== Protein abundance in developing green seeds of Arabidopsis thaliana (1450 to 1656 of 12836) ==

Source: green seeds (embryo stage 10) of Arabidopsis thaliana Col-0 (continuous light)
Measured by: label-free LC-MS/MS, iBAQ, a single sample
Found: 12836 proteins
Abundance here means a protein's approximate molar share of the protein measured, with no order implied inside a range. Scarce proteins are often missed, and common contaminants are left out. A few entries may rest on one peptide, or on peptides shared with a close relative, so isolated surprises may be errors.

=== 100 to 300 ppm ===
4-coumarate--CoA ligase 2 (4CL2); Acyl-CoA-binding domain-containing protein 4 (ACBP4); Glucose-1-phosphate adenylyltransferase large subunit 1, chloroplastic (ADG2); Protein argonaute 1 (AGO1); Bifunctional aspartokinase/homoserine dehydrogenase 1, chloroplastic (AKHSDH1); Aldo-keto reductase family 4 member C8 (AKR4C8); THO complex subunit 4B (ALY2); Aminopeptidase P1 (APP1); Histone H1.1 (At1g06760); Nodulin-related protein 2 (At1g13930); Uncharacterized protein At1g32220, chloroplastic (At1g32220); Coatomer subunit alpha-2 (At2g21390); PITH domain protein (DUF1000) (At2g25950); AT2G32090; 6,7-dimethyl-8-ribityllumazine synthase, chloroplastic (At2g44050); Eukaryotic translation initiation factor 3 subunit M (At3g02200); Signal peptidase complex subunit 3A (At3g05230); Alpha-galactosidase (At3g26380); ATP synthase subunit d, mitochondrial (At3g52300); Allyl alcohol dehydrogenase-like protein (At3g59840); Isoleucine--tRNA ligase, cytoplasmic (At4g10320); (thale cress) hypothetical protein (At4g32105); PI-PLC X domain-containing protein At5g67130 (At4g36945); (thale cress) hypothetical protein (At5g02160); Argininosuccinate lyase, chloroplastic (At5g10920); GDSL esterase/lipase At5g14450 (At5g14450); Stress-response A/B barrel domain-containing protein At5g22580 (At5g22580); Heparanase-like protein 3 (At5g34940); Cathepsin B-like protease 3 (CATHB3); 10 kDa chaperonin 2, chloroplastic (CPN10-2).
Trans-cinnamate 4-monooxygenase (CYP73A5); Cytochrome P450 86B1 (CYP86B1); Cytochrome b5 isoform B (CYTB5-B); Glutathione S-transferase DHAR2 (DHAR2); Ubiquitin domain-containing protein DSK2a (DSK2A); Pyruvate dehydrogenase E1 component subunit beta-3, chloroplastic (E1-BETA-2); Early nodulin-like protein 19 (ENODL19); Early nodulin-like protein 2 (ENODL2); Glutathione S-transferase F6 (GSTF6); Zinc finger BED domain-containing protein DAYSLEEPER (HAT); HON4; Chloroplastic import inner membrane translocase subunit HP30-2 (HP30-2); Isocitrate dehydrogenase [NAD] catalytic subunit 5, mitochondrial (IDH5); IAA-amino acid hydrolase ILR1-like 1 (ILL1); Importin subunit alpha-2 (IMPA2); 4-hydroxy-3-methylbut-2-en-1-yl diphosphate synthase (ferredoxin), chloroplastic (ISPG); Isovaleryl-CoA dehydrogenase, mitochondrial (IVD); Lysine-specific demethylase JMJ30 (JMJ30); Stress-induced protein KIN1 (KIN1); Late embryogenesis abundant protein 7 (LEA7); Linoleate 9S-lipoxygenase 5 (LOX5); Protein mago nashi homolog (MAGO); Monodehydroascorbate reductase 2 (MDAR2); Protein MAINTENANCE OF PSII UNDER HIGH LIGHT 1 (MPH1); Acyl carrier protein 2, mitochondrial (MTACP2); Phenylalanine ammonia-lyase 2 (PAL2); Patellin-1 (PATL1); 6-phosphogluconate dehydrogenase, decarboxylating 1, chloroplastic (PGD1); Photosystem II repair protein PSB27-H1, chloroplastic (PSB27-1); Glucosidase 2 subunit beta (PSL4).
Large ribosomal subunit protein uL1c (RPL1); Large ribosomal subunit protein bL27c (RPL27); Large ribosomal subunit protein bL31c (RPL31); Large ribosomal subunit protein uL5c (RPL5); Small ribosomal subunit protein eS12y (RPS12C); Small ribosomal subunit protein uS14c (rps14); Small ribosomal subunit protein bS16cy (RPS16-1); Small ribosomal subunit protein uS4c (rps4); (+)-neomenthol dehydrogenase (SDR1); Protein transport protein SEC31 homolog B (SEC31B); Signal recognition particle subunit SRP54 3 (SRP-54C); Protein STRICTOSIDINE SYNTHASE-LIKE 3 (SSL3); Eukaryotic translation initiation factor 3 subunit E (TIF3E1); Ubiquitin-conjugating enzyme E2 36 (UBC36); Vacuolar protein sorting-associated protein 26B (VPS26B); VAMP-like protein YKT61 (YKT61).

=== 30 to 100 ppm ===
Probable acyl-activating enzyme 5, peroxisomal (AAE5); Acyl-coenzyme A oxidase 3, peroxisomal (ACX3); Actin-depolymerizing factor 2 (ADF2); Aldehyde dehydrogenase family 2 member C4 (ALDH2C4); Allene oxide cyclase 2, chloroplastic (AOC2); Allene oxide cyclase 3, chloroplastic (AOC3); NADPH-dependent alkenal/one oxidoreductase, chloroplastic (AOR); AP-4 complex subunit mu (AP4M); Adenine phosphoribosyltransferase 1, chloroplastic (APT1); AT1G20220; At1g21440 (At1g21440); (thale cress) hypothetical protein (At1g49740); UPF0540 protein At1g62060 (At1g62060); At1g65020 (At1g65020); Phenylalanine--tRNA ligase beta subunit, cytoplasmic (At1g72550); (thale cress) hypothetical protein (At1g78150); AT2G04280; Probable ATP synthase 24 kDa subunit, mitochondrial (At2g21870); Eukaryotic translation initiation factor 2 subunit alpha homolog (At2g40290); Expressed protein (At2g44640); Histidine--tRNA ligase, cytoplasmic (At3g02760); AT3G07480; NADH dehydrogenase [ubiquinone] 1 beta subcomplex subunit 10-B (At3g18410); Nascent polypeptide-associated complex subunit alpha-like protein 2 (At3g49470); Pyruvate kinase (At3g52990).
Probable proteasome inhibitor (At3g53970); 2-oxoglutarate dehydrogenase, E1 subunit-like protein (At3g55410); Uncharacterized protein At3g62530 (At3g62530); Coatomer subunit zeta-3 (At4g08520); Uncharacterized protein At4g14100 (At4g14100); Uncharacterized protein At5g04885 (At5g04885); Signal recognition particle receptor subunit beta (At5g05670); H/ACA ribonucleoprotein complex subunit 2-like protein (At5g08180); NAD(P)-binding domain-containing protein (At5g10730); Elongation factor 1-beta 1 (At5g12110); Isocitrate dehydrogenase [NADP], chloroplastic/mitochondrial (At5g14590); Uncharacterized protein (At5g19860); Homoserine dehydrogenase (At5g21060); AT5G23890 protein (At5g23890); (thale cress) hypothetical protein (At5g24165); Pyridine nucleotide-disulfide oxidoreductase domain-containing protein 2 (At5g49555); Malate dehydrogenase [NADP], chloroplastic (At5g58330); NAD-dependent epimerase/dehydratase domain-containing protein (At5g58490); Uncharacterized protein (At5g64250); Succinate dehydrogenase assembly factor 4, mitochondrial (At5g67490); Beta-adaptin-like protein B (BETAB-AD); SNF1-related protein kinase regulatory subunit gamma-1-like (CBSCBS2); Cytosolic calcium-binding protein 1 (CCaP1); Magnesium-chelatase subunit ChlI-2, chloroplastic (CHLI2); Probable carboxylesterase 1 (CXE1).
Probable carboxylesterase 5 (CXE5); Cytochrome P450 71B26 (CYP71B26); Cytochrome P450 89A9 (CYP89A9); 4-hydroxy-tetrahydrodipicolinate reductase 1, chloroplastic (DAPB1); Bifunctional D-cysteine desulfhydrase/1-aminocyclopropane-1-carboxylate deaminase, mitochondrial (DCD); 3-dehydroquinate synthase, chloroplastic (DHQS); 7-dehydrocholesterol reductase (DWF5); Mannosylglycoprotein endo-beta-mannosidase (EBM); Eukaryotic translation initiation factor isoform 4G-1 (EIF(ISO)4G1); Eukaryotic translation initiation factor 2 subunit beta (EIF2B); Endonuclease 3 (ENDO3); ENH1; GEM-like protein 1 (FIP1); Flowering locus K homology domain (FLK); Cell division protein FtsZ homolog 1, chloroplastic (FTSZ1); Cell division protein FtsZ homolog 2-1, chloroplastic (FTSZ2-1); Glycerol kinase (GLPK); Monothiol glutaredoxin-S17 (GRXS17); Alpha-glucan water dikinase 1, chloroplastic (GWD1); Phosphoglucan, water dikinase, chloroplastic (GWD3); Uroporphyrinogen decarboxylase 2, chloroplastic (HEME2); Hypersensitive-induced response protein 1 (HIR1); Hypersensitive-induced response protein 2 (HIR2); Imidazole glycerol phosphate synthase hisHF, chloroplastic (HISN4); Pyruvate dehydrogenase E1 component subunit alpha-2, mitochondrial (IAR4).
4-hydroxy-3-methylbut-2-enyl diphosphate reductase, chloroplastic (ISPH); Inositol-tetrakisphosphate 1-kinase 1 (ITPK1); 2-dehydro-3-deoxyphosphooctonate aldolase 1 (KDSA1); Multicopper oxidase LPR1 (LPR1); Non-specific lipid-transfer protein 10 (LTP10); LysM domain-containing GPI-anchored protein 2 (LYM2); Methyl-CpG-binding domain-containing protein 11 (MBD11); Multiprotein-bridging factor 1b (MBF1B); Methylesterase 4 (MES4); Methylenetetrahydrofolate reductase (NADH) 2 (MTHFR2); NADP-dependent malic enzyme 2 (NADP-ME2); Cysteine desulfurase, mitochondrial (NIFS1); Probable nucleolar protein 5-2 (NOP5-2); NADPH-dependent thioredoxin reductase 3 (NTRC); N-(5'-phosphoribosyl)anthranilate isomerase 1, chloroplastic (PAI1); Probable plastid-lipid-associated protein 1, chloroplastic (PAP1); Phenylcoumaran benzylic ether reductase 1 (PCBER1); Peroxidase 11 (PER11); Polyprotein of EF-Ts, chloroplastic (PETs); Peroxisomal membrane protein 11E (PEX11E); Prefoldin subunit 2 (PFD2); ATP-dependent 6-phosphofructokinase 5, chloroplastic (PFK5); Prohibitin-3, mitochondrial (PHB3); Aquaporin PIP2-3 (PIP2-3); Pectinesterase inhibitor 6 (PMEI6).
Soluble inorganic pyrophosphatase 6, chloroplastic (PPA6); Pyrroline-5-carboxylate reductase (PROC1); Pre-mRNA-processing factor 19 homolog 2 (PRP19B); Ribose-phosphate pyrophosphokinase 4 (PRS4); Protein PLASTID TRANSCRIPTIONALLY ACTIVE 16, chloroplastic (PTAC16); Ras-related protein RABF1 (RABF1); Probable inactive receptor kinase RLK902 (RLK902); Large ribosomal subunit protein uL13w (RPL13AD); Large ribosomal subunit protein eL19z (RPL19B); Large ribosomal subunit protein uL3c (RPL3A); Large ribosomal subunit protein uL6c (RPL6); 26S proteasome non-ATPase regulatory subunit 8 homolog A (RPN12A); Large ribosomal subunit protein P1z (RPP1B); Small ribosomal subunit protein uS11c (rps11); Small ribosomal subunit protein uS8x (RPS15AD); Small ribosomal subunit protein eS6z (RPS6A); Small ribosomal subunit protein uS4y (RPS9C); Serine/arginine-rich splicing factor RS41 (RS41); Adenosylhomocysteinase 2 (SAHH2); 3'(2'),5'-bisphosphate nucleotidase 1 (SAL1); Small COPII coat GTPase SAR1B (SAR1B); Galactolipid galactosyltransferase SFR2, chloroplastic (SFR2); Cycloartenol-C-24-methyltransferase (SMT1); Spermidine synthase 2 (SPDSYN2); Starch synthase 1, chloroplastic/amyloplastic (SS1).
Dolichyl-diphosphooligosaccharide--protein glycosyltransferase subunit STT3A (STT3A); Small ubiquitin-related modifier 2 (SUMO2); Eukaryotic initiation factor 4A-2 (TIF4A-2); Transmembrane 9 superfamily member 11 (TMN11); Trehalase (TRE1); UDP-glycosyltransferase 73B1 (UGT73B1).